== 2-Hydroxyadipic acid ==

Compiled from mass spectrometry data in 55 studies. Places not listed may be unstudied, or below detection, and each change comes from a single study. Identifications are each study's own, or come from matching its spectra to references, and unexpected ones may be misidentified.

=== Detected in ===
• feces (Homo sapiens): 6 studies
• blood serum (Mus musculus): 6 studies
• liver (Mus musculus): 4 studies
• urine (Homo sapiens): 3 studies
• blood serum (Homo sapiens): 3 studies
• blood plasma (Homo sapiens): 2 studies
• feces (Mus musculus): 2 studies
• cecal contents (Mus musculus): 2 studies
• blood plasma (Mus musculus): 2 studies
• quadriceps muscle (Mus musculus): 2 studies
• brain (Mus musculus): 2 studies
• seed (Amaranthus caudatus): 1 study
• seed (Amaranthus cruentus): 1 study
• seed (Amaranthus hypochondriacus): 1 study
• milk (Bos taurus): 1 study
• feces (Felis catus): 1 study
• cecal contents (Gallus gallus): 1 study
• HEK293 cells (Homo sapiens): 1 study
• Ramos cells (Homo sapiens): 1 study
• PC-3M cells (Homo sapiens): 1 study
• patient-derived xenograft tumor (Homo sapiens with Mus musculus): 1 study
• meconium (Homo sapiens): 1 study
• MCF-7 cells (Homo sapiens): 1 study
• MDA-MB-231 cells (Homo sapiens): 1 study
• glioblastoma xenograft (Homo sapiens with Mus musculus): 1 study
• pancreas (Homo sapiens): 1 study
• Panc 10.05 cells (Homo sapiens): 1 study
• seed (Medicago truncatula): 1 study
• colon contents (Mus musculus): 1 study
• gastrocnemius muscle (Mus musculus): 1 study
• lung (Mus musculus): 1 study
• skeletal muscle (Mus musculus): 1 study
• visceral white adipose tissue (Mus musculus): 1 study
• placenta (Mus musculus): 1 study
• fetal serum (Mus musculus): 1 study
• cerebral cortex (Mus musculus): 1 study
• embryonic fibroblasts (Mus musculus): 1 study
• striatum (Mus musculus): 1 study
• heart (Mus musculus): 1 study
• grain (Oryza sativa): 1 study
• cecal content (Rattus norvegicus): 1 study
• blood serum (Rattus norvegicus): 1 study
• urine (Rattus norvegicus): 1 study
• cultured cells (Saccharomyces cerevisiae): 1 study
• blood serum (Sus scrofa): 1 study
• heart (Sus scrofa): 1 study
• feces (Trachemys scripta elegans): 1 study
• wine (Vitis vinifera): 1 study
• leaf (Vitis vinifera): 1 study
• supragingival dental plaque (microbial community with Homo sapiens): 1 study

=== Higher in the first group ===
• calorie restriction (fasted overnight) vs ad libitum feeding (not fasted) [blood serum of 87-week-old female C57BL/6J mice]: 2.5× (n=8)
• calorie restriction in two meals (fasted overnight) vs ad libitum feeding (not fasted) [blood serum of 87-week-old female C57BL/6J mice]: 4× (n=8)
• stroke ipsilateral vs sham, 1 day [brain tissue (cortex, hippocampus and thalamus) of male C57BL/6J mice]: 1.9× (n=6)
• black rice varieties vs brown rice varieties [mature unmilled grains of Asian rice (Oryza sativa) varieties]: 2.5× (n=4)
• red rice varieties vs brown rice varieties [mature unmilled grains of Asian rice (Oryza sativa) varieties]: 2.6× (n=4)
• yogurt (fermented) vs non-fermented milk [lyophilized dairy products made from cow's milk]: 2.9× (n=5)
• oligomycin (1 µM overnight) vs untreated, wild type [human Ramos Burkitt lymphoma cells]: 2.3× (n=4)
• oligomycin (1 µM overnight) vs untreated, BCR knockout [human Ramos Burkitt lymphoma cells]: 1.9× (n=4)

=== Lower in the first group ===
• Charles River (hyperparasitemia-susceptible) vs Jackson (resistant) vendor mice [blood serum of 7-week-old female C57BL/6 mice]: 2× (n=6)
• Envigo (hyperparasitemia-susceptible) vs Jackson (resistant) vendor mice [blood serum of 7-week-old female C57BL/6 mice]: 2.4× (n=6)
• antibiotic treatment vs untreated [feces of female C57BL/6J mice]: 6.3× (n=8)